PC P-34:4

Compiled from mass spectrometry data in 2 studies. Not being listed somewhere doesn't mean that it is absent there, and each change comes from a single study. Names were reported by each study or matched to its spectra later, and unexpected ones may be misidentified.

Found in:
- skeletal muscle (Homo sapiens)	1 study
- heart (Mus musculus)	1 study

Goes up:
- heart of mice | Taz knockout vs wild type, both on control chow | 2.4-fold (n=6)